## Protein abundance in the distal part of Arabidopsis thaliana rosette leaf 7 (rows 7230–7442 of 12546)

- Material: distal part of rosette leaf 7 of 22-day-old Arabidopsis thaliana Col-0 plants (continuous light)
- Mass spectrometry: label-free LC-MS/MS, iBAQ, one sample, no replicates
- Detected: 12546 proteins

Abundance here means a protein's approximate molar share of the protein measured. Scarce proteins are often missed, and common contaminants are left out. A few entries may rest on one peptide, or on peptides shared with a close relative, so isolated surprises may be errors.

| rank | gene | protein | amount (ppm) |
| --- | --- | --- | --- |
| 7230 | At5g40830 | S-adenosyl-L-methionine-dependent methyltransferases superfamily protein | 3.1 |
| 7231 | At1g50020 | F2J10.10 protein | 3.1 |
| 7232 | At1g15400 | Uncharacterized protein At1g15400 | 3.1 |
| 7233 | LPE1 | Protein LOW PHOTOSYNTHETIC EFFICIENCY 1, chloroplastic | 3.1 |
| 7234 | TRZ1 | tRNase Z TRZ1 | 3.1 |
| 7235 | MORF6 | Multiple organellar RNA editing factor 6, mitochondrial | 3.1 |
| 7236 | RLP32 | Receptor-like protein 32 | 3.1 |
| 7237 | PPAN | Peter Pan-like protein | 3.1 |
| 7238 | STR8 | Rhodanese-like domain-containing protein 8, chloroplastic | 3.1 |
| 7239 | ECI1 | Enoyl-CoA delta isomerase 1, peroxisomal | 3.1 |
| 7240 | ATILP1 |  | 3.1 |
| 7241 | At4g02630 | non-specific serine/threonine protein kinase | 3.1 |
| 7242 | NUDT11 | Nudix hydrolase 11 | 3.1 |
| 7243 | At5g02830 | Pentatricopeptide repeat-containing protein At5g02830, chloroplastic | 3.1 |
| 7244 | SPPL1 | Signal peptide peptidase-like 1 | 3.1 |
| 7245 | ARP | DNA-(apurinic or apyrimidinic site) endonuclease, chloroplastic | 3.1 |
| 7246 | At3g53980 | (thale cress) hypothetical protein | 3.1 |
| 7247 | At1g67325 | RanBP2-type zinc finger protein At1g67325 | 3.1 |
| 7248 | At1g73460 | Uncharacterized protein At1g73460 | 3.1 |
| 7249 | AVT3C | Amino acid transporter AVT3C | 3.1 |
| 7250 | At2g35260 | CAAX prenyl protease 2/Lysostaphin resistance protein A-like domain-containing protein | 3.1 |
| 7251 | At3g17300 | (thale cress) hypothetical protein | 3.1 |
| 7252 | ASK10 | Shaggy-related protein kinase kappa | 3.1 |
| 7253 | AT5G17270 |  | 3.1 |
| 7254 | SVP | MADS-box protein SVP | 3.1 |
| 7255 | ABCA4 | ABC transporter A family member 4 | 3.1 |
| 7256 | GEK1 | D-aminoacyl-tRNA deacylase | 3.1 |
| 7257 | HXK3 | Hexokinase-3 | 3.1 |
| 7258 | At1g15860 | Defective in cullin neddylation protein | 3.1 |
| 7259 | BIG1 | Brefeldin A-inhibited guanine nucleotide-exchange protein 1 | 3.1 |
| 7260 | At2g41451 | Glycosyltransferase-like At2g41451 | 3.1 |
| 7261 | WRKY4 | Probable WRKY transcription factor 4 | 3.1 |
| 7262 | At3g62140 | FAM192A/Fyv6 N-terminal domain-containing protein | 3.1 |
| 7263 | CBSX6 | CBS domain-containing protein CBSX6 | 3.1 |
| 7264 | At2g31410 | Coiled-coil domain-containing protein 86 | 3.1 |
| 7265 | CM3 | Chorismate mutase 3, chloroplastic | 3.1 |
| 7266 | NET1B | Protein NETWORKED 1B | 3.1 |
| 7267 | At2g43110 | At2g43110 | 3.1 |
| 7268 | BIO3-BIO1 | Bifunctional dethiobiotin synthetase/7,8-diamino-pelargonic acid aminotransferase, mitochondrial | 3.1 |
| 7269 | DER1 | Derlin-1 | 3.1 |
| 7270 | GAPCP2 | Glyceraldehyde-3-phosphate dehydrogenase GAPCP2, chloroplastic | 3.1 |
| 7271 | IDD4 | Protein indeterminate-domain 4, chloroplastic | 3.1 |
| 7272 | At2g41120 | DUF309 domain-containing protein | 3.1 |
| 7273 | At1g01930 | Uncharacterized protein At1g01930 | 3.1 |
| 7274 | At3g18640 | Zinc finger CCCH domain-containing protein 38 | 3.1 |
| 7275 | At1g49470 | At1g49470 | 3.1 |
| 7276 | THO7B | THO complex subunit 7B | 3.1 |
| 7277 | RDL5 |  | 3 |
| 7278 | HEN1 | Small RNA 2'-O-methyltransferase | 3 |
| 7279 | VSR6 | Vacuolar-sorting receptor 6 | 3 |
| 7280 | ECS1 | Protein ECS1 | 3 |
| 7281 | At5g25040 | Probable folate-biopterin transporter 5 | 3 |
| 7282 | AAP6 | Amino acid permease 6 | 3 |
| 7283 | PER70 | Peroxidase 70 | 3 |
| 7284 | SCY2 | Preprotein translocase subunit SCY2, chloroplastic | 3 |
| 7285 | MAP70.2 | Microtubule-associated protein 70-2 | 3 |
| 7286 | TPS10 | Probable alpha,alpha-trehalose-phosphate synthase [UDP-forming] 10 | 3 |
| 7287 | At3g01380 | GPI ethanolamine phosphate transferase 1 | 3 |
| 7288 | At1g62730 | At1g62730 | 3 |
| 7289 | At3g27325 | GPI inositol-deacylase | 3 |
| 7290 | At1g16680 | Chaperone DnaJ-domain superfamily protein | 3 |
| 7291 | B1L | Protein BYPASS1-LIKE | 3 |
| 7292 | PROT1 | Proline transporter 1 | 3 |
| 7293 | PAL4 | Phenylalanine ammonia-lyase 4 | 3 |
| 7294 | LECRKS1 | L-type lectin-domain containing receptor kinase S.1 | 3 |
| 7295 | GLCAT14B | Beta-glucuronosyltransferase GlcAT14B | 3 |
| 7296 | HSP21.7 | 21.7 kDa class VI heat shock protein | 3 |
| 7297 | OBE2 | Protein OBERON 2 | 3 |
| 7298 | GLCAT14A | Beta-glucuronosyltransferase GlcAT14A | 3 |
| 7299 | At4g31860 | Probable protein phosphatase 2C 60 | 3 |
| 7300 | At5g08420 | KRR1 small subunit processome component | 3 |
| 7301 | PMR6 | Probable pectate lyase 13 | 3 |
| 7302 | TBL14 | Protein trichome birefringence-like 14 | 3 |
| 7303 | RGLG5 | E3 ubiquitin-protein ligase RGLG5 | 3 |
| 7304 | At1g68580 | Agenet and bromo-adjacent homology (BAH) domain-containing protein | 3 |
| 7305 | ATEXO70E1 |  | 3 |
| 7306 | MYC2 | Transcription factor MYC2 | 3 |
| 7307 | NUP133 | Nuclear pore complex protein NUP133 | 3 |
| 7308 | At2g34090 | MEE18 | 3 |
| 7309 | At4g25870 | At4g25870 | 3 |
| 7310 | TBP2 | TATA-box-binding protein 2 | 3 |
| 7311 | At3g55600 | At3g55600 | 3 |
| 7312 | MTP1 | Metal tolerance protein 1 | 3 |
| 7313 | At5g50150 | AT5G50150 protein | 3 |
| 7314 | VPS28-2 | Vacuolar protein sorting-associated protein 28 homolog 2 | 3 |
| 7315 | MPK20 | Mitogen-activated protein kinase 20 | 3 |
| 7316 | RPL2-N | Large ribosomal subunit protein uL2mz, N-terminal part | 3 |
| 7317 | At5g15390 | tRNA/rRNA methyltransferase (SpoU) family protein | 3 |
| 7318 | SNL5 | Paired amphipathic helix protein Sin3-like 5 | 3 |
| 7319 | At5g61310 | Probable cytochrome c oxidase subunit 5C-3 | 3 |
| 7320 | BZR2 | Protein BRASSINAZOLE-RESISTANT 2 | 3 |
| 7321 | CEP3 | KDEL-tailed cysteine endopeptidase CEP3 | 3 |
| 7322 | ADF6 | Actin-depolymerizing factor 6 | 3 |
| 7323 | ENODL8 | Early nodulin-like protein 8 | 3 |
| 7324 | CPK31 | Calcium-dependent protein kinase 31 | 3 |
| 7325 | At1g80890 | (thale cress) hypothetical protein | 3 |
| 7326 | At5g18760 | At5g18760 | 3 |
| 7327 | CYP76C7 |  | 3 |
| 7328 | KCS1 | 3-ketoacyl-CoA synthase 1 | 3 |
| 7329 | At3g61480 | Quinoprotein amine dehydrogenase, beta chain-like RIC1-like guanyl-nucleotide exchange factor | 3 |
| 7330 | RF298 | Putative E3 ubiquitin-protein ligase RF298 | 2.9 |
| 7331 | IYO | Transcriptional elongation regulator MINIYO | 2.9 |
| 7332 | SAC5 | Phosphoinositide phosphatase SAC5 | 2.9 |
| 7333 | PER59 | Peroxidase 59 | 2.9 |
| 7334 | RABA1G | Ras-related protein RABA1g | 2.9 |
| 7335 | FK | Delta(14)-sterol reductase | 2.9 |
| 7336 | RUS2 | Protein root UVB sensitive 2, chloroplastic | 2.9 |
| 7337 | STP14 | Sugar transport protein 14 | 2.9 |
| 7338 | At5g58005 | Cytochrome c oxidase, subunit Vib family protein | 2.9 |
| 7339 | At5g52620 | Putative F-box protein At5g52620 | 2.9 |
| 7340 | AVT3A | Amino acid transporter AVT3A | 2.9 |
| 7341 | At3g56820 | AT3g56820/T8M16_150 | 2.9 |
| 7342 | At5g07870 | HXXXD-type acyl-transferase family protein | 2.9 |
| 7343 | ASK13 | SKP1-like protein 13 | 2.9 |
| 7344 | IGMT2 | Indole glucosinolate O-methyltransferase 2 | 2.9 |
| 7345 | AMC9 | Metacaspase-9 | 2.9 |
| 7346 | PAPS4 | Nuclear poly(A) polymerase 4 | 2.9 |
| 7347 | TET3 | Tetraspanin-3 | 2.9 |
| 7348 | EDA30 | Protein EMBRYO SAC DEVELOPMENT ARREST 30 | 2.9 |
| 7349 | At3g26990 | At3g26990 | 2.9 |
| 7350 | At2g05260 | (thale cress) hypothetical protein | 2.9 |
| 7351 | CIPK23 | CBL-interacting serine/threonine-protein kinase 23 | 2.9 |
| 7352 | At5g65290 | LMBR1-like membrane protein | 2.9 |
| 7353 | At5g54090 | DNA mismatch repair protein MutS2-like | 2.9 |
| 7354 | At3g45400 | Exostosin GT47 domain-containing protein | 2.9 |
| 7355 | FAO4B | Long-chain-alcohol oxidase FAO4B | 2.9 |
| 7356 | At5g48800 | BTB/POZ domain-containing protein At5g48800 | 2.9 |
| 7357 | At4g40050 | Signal transducer, putative (DUF3550/UPF0682) | 2.9 |
| 7358 | At5g03560 | AT5g03560/F12E4 | 2.9 |
| 7359 | AAO3 | Abscisic-aldehyde oxidase | 2.9 |
| 7360 | At3g15570 | (thale cress) hypothetical protein | 2.9 |
| 7361 | At1g15230 | Uncharacterized protein | 2.9 |
| 7362 | At1g18180 | 3-oxo-5-alpha-steroid 4-dehydrogenase (DUF1295) | 2.9 |
| 7363 | At1g60620 | DNA-directed RNA polymerases I and III subunit RPAC1 | 2.9 |
| 7364 | POT7 | Potassium transporter 7 | 2.9 |
| 7365 | At2g26810 | Methyltransferase family protein | 2.9 |
| 7366 | At5g63100 | S-adenosyl-L-methionine-dependent methyltransferases superfamily protein | 2.9 |
| 7367 | At2g15240 | At2g15240/F15A23.2 | 2.9 |
| 7368 | At4g31360 | Uncharacterized protein AT4g31360 | 2.9 |
| 7369 | GATL8 | Probable galacturonosyltransferase-like 8 | 2.9 |
| 7370 | At5g17060 | ADP-ribosylation factor | 2.9 |
| 7371 | At5g66900 | Probable disease resistance protein At5g66900 | 2.9 |
| 7372 | COX17-2 | Cytochrome c oxidase copper chaperone 2 | 2.9 |
| 7373 | At2g34740 | Probable protein phosphatase 2C 28 | 2.9 |
| 7374 | TPPB | Trehalose-phosphate phosphatase B | 2.9 |
| 7375 | CYP708A2 | Cytochrome P450 708A2 | 2.9 |
| 7376 | CYP71B31 | Cytochrome P450 71B31 | 2.9 |
| 7377 | CFM2 | CRM-domain containing factor CFM2, chloroplastic | 2.9 |
| 7378 | At2g26110 | Uncharacterized protein At2g26110 | 2.9 |
| 7379 | At5g14050 | U3 small nucleolar RNA-associated protein 18 homolog | 2.9 |
| 7380 | At5g50040 | Pectinesterase inhibitor domain-containing protein | 2.9 |
| 7381 | At2g04570 | GDSL esterase/lipase At2g04570 | 2.9 |
| 7382 | emb1273 |  | 2.9 |
| 7383 | At2g03480 | Probable methyltransferase PMT5 | 2.9 |
| 7384 | PAE9 | Pectin acetylesterase 9 | 2.9 |
| 7385 | At5g19590 | (thale cress) hypothetical protein | 2.9 |
| 7386 | MORF3 | Multiple organellar RNA editing factor 3, mitochondrial | 2.9 |
| 7387 | AT5G45480 |  | 2.9 |
| 7388 | At1g14170 | F7A19.25 protein | 2.9 |
| 7389 | HDA2 | Histone deacetylase 2 | 2.9 |
| 7390 | UPL1 | E3 ubiquitin-protein ligase UPL1 | 2.9 |
| 7391 | HO2 | Probable inactive heme oxygenase 2, chloroplastic | 2.9 |
| 7392 | At5g22080 | Chaperone DnaJ-domain superfamily protein | 2.9 |
| 7393 | At4g16765 | 2-oxoglutarate (2OG) and Fe(II)-dependent oxygenase superfamily protein | 2.9 |
| 7394 | CFM3A | CRM-domain containing factor CFM3A, chloroplastic/mitochondrial | 2.9 |
| 7395 | CYP63 | Peptidyl-prolyl cis-trans isomerase CYP63 | 2.9 |
| 7396 | TOL4 | TOM1-like protein 4 | 2.9 |
| 7397 | DJ1C | Protein DJ-1 homolog C | 2.9 |
| 7398 | BSK6 | Serine/threonine-protein kinase BSK6 | 2.9 |
| 7399 | At4g18740 | Rho termination factor | 2.9 |
| 7400 | HMGB5 | High mobility group B protein 5 | 2.9 |
| 7401 | LPCAT2 | Lysophospholipid acyltransferase 2 | 2.9 |
| 7402 | VPS32.1 | Vacuolar protein sorting-associated protein 32 homolog 1 | 2.8 |
| 7403 | AT5G64420 |  | 2.8 |
| 7404 | SBT2.2 | Subtilisin-like protease SBT2.2 | 2.8 |
| 7405 | XEG113 | Arabinosyltransferase XEG113 | 2.8 |
| 7406 | TOL5 | TOM1-like protein 5 | 2.8 |
| 7407 | At3g58530 | F-box protein At3g58530 | 2.8 |
| 7408 | TUN | UDP-glycosyltransferase TURAN | 2.8 |
| 7409 | IQM4 | IQ domain-containing protein IQM4 | 2.8 |
| 7410 | At1g32730 | Electron carrier/iron ion-binding protein | 2.8 |
| 7411 | NPF1.1 | Protein NRT1/ PTR FAMILY 1.1 | 2.8 |
| 7412 | NRPB10 | DNA-directed RNA polymerases II, IV and V subunit 10 | 2.8 |
| 7413 | At5g10060 | Uncharacterized protein At5g10060 | 2.8 |
| 7414 | PSAD2 | Photosystem I reaction center subunit II-2, chloroplastic | 2.8 |
| 7415 | At5g49530 | SIN-like family protein | 2.8 |
| 7416 | RH51 | DEAD-box ATP-dependent RNA helicase 51 | 2.8 |
| 7417 | PHYB | Phytochrome B | 2.8 |
| 7418 | PSD | Exportin-T | 2.8 |
| 7419 | CESA5 | Cellulose synthase A catalytic subunit 5 [UDP-forming] | 2.8 |
| 7420 | At3g49725 | GTP-binding protein At3g49725, chloroplastic | 2.8 |
| 7421 | At1g03760 | Prefoldin chaperone subunit family protein | 2.8 |
| 7422 | GOS11 | Golgi SNAP receptor complex member 1-1 | 2.8 |
| 7423 | At5g54830 | Cytochrome b561, DM13 and DOMON domain-containing protein At5g54830 | 2.8 |
| 7424 | PLA1 | Phospholipase A I | 2.8 |
| 7425 | At1g12930 | Exportin-1/Importin-beta-like domain-containing protein | 2.8 |
| 7426 | ZFWD1 | Zinc finger CCCH domain-containing protein 48 | 2.8 |
| 7427 | MDH3 | Malate dehydrogenase 3, cytoplasmic | 2.8 |
| 7428 | NPC1 | Non-specific phospholipase C1 | 2.8 |
| 7429 | PMP22 | Peroxisomal membrane protein PMP22 | 2.8 |
| 7430 | GGCT2;2 | Gamma-glutamylcyclotransferase 2-2 | 2.8 |
| 7431 | SIS8 | Probable serine/threonine-protein kinase SIS8 | 2.8 |
| 7432 | PII1 | Protein involved in starch initiation 1 | 2.8 |
| 7433 | AT1G24560 |  | 2.8 |
| 7434 | At5g27490 | Protein YIP | 2.8 |
| 7435 | At1g09040 | Arginine-glutamic acid dipeptide repeat protein | 2.8 |
| 7436 | At3g09100 | mRNA guanylyltransferase | 2.8 |
| 7437 | At3g29130 | KxDL motif protein | 2.8 |
| 7438 | NRPA1 | DNA-directed RNA polymerase I subunit 1 | 2.8 |
| 7439 | CRWN2 | Protein CROWDED NUCLEI 2 | 2.8 |
| 7440 | UBP26 | Ubiquitin carboxyl-terminal hydrolase 26 | 2.8 |
| 7441 | At5g66230 | Chalcone-flavonone isomerase family protein | 2.8 |
| 7442 | At5g57270 | Core-2/I-branching beta-1,6-N-acetylglucosaminyltransferase family protein | 2.8 |